# Saccharomyces cerevisiae F23 supernatant: Weissella confusa-conditioned versus fresh YPDM (LC-MS, negative mode)

Yeast strain F23 was grown either in fresh YPDM or in YPDM that had first been fermented by the lactic acid bacterium Weissella confusa AR1038 and then filtered free of bacteria. The culture supernatants were compared by untargeted LC-MS.

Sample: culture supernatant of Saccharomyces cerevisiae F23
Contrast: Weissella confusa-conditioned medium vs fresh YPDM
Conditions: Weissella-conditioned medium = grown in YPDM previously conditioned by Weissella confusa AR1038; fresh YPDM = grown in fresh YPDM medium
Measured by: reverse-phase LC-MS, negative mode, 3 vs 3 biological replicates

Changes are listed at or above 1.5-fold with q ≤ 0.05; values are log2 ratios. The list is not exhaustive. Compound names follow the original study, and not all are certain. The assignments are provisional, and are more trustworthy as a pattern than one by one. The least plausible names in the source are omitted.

Of 18 compounds tested, 3 were higher and none lower in “Weissella-conditioned medium” than in “fresh YPDM”.

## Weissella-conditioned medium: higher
Name	Log2 ratio	Same direction in
Lactic acid	+2.5	3/3
Hydroxyphenyllactic acid	+2.0	3/3
Phenyllactic acid	+1.1	3/3

All three higher compounds, lactic acid, hydroxyphenyllactic acid and phenyllactic acid, are characteristic end products of lactic acid bacteria. They are similarly high in the conditioned medium before yeast growth, so the increase most likely comes from the bacterial fermentation rather than from the yeast.